7-Methyladenine

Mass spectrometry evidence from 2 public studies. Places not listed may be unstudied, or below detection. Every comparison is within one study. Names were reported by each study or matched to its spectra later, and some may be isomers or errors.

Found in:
feces (Mus musculus)	1 study
feces (Mus musculus with Limosilactobacillus fermentum)	1 study

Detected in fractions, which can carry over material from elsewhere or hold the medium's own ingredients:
biological soil crust, soil water (microbial community)	1 study